# PC 17:0_18:1

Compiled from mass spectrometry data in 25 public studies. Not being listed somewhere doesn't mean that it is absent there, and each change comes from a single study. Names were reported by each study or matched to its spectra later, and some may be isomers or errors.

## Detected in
  blood serum (Homo sapiens)  5 studies
  blood plasma (Homo sapiens)  3 studies
  liver (Mus musculus)  3 studies
  iPSC-derived brain organoids (Homo sapiens)  1 study
  colorectal tumor (Homo sapiens)  1 study
  breast cancer xenograft (Homo sapiens with Mus musculus)  1 study
  breast cancer xenograft (Homo sapiens with Mus musculus with Gallus gallus)  1 study
  NCI-H460 cells (Homo sapiens)  1 study
  gingiva (Homo sapiens)  1 study
  breast cancer cell lines (Homo sapiens)  1 study
  skin wound (Mus musculus)  1 study
  C2C12 cells (Mus musculus)  1 study
  blood serum (Mus musculus)  1 study
  subcutaneous adipose tissue (Mus musculus)  1 study
  heart (Mus musculus)  1 study
  kidney (Mus musculus)  1 study
  skin (Mus musculus)  1 study
  backfat (Sus scrofa)  1 study

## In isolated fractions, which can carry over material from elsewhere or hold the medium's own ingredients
  brain, synaptic vesicles (Mus musculus)  1 study